**PE 16:0_20:1**

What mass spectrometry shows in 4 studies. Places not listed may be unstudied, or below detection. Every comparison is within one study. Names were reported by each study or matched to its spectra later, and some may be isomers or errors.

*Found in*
- breast cancer cell lines (Homo sapiens) | 1 study
- milk (Mus musculus) | 1 study
- liver (Mus musculus) | 1 study

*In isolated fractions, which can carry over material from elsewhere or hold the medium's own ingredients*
- brain, synaptic junctions (Mus musculus) | 1 study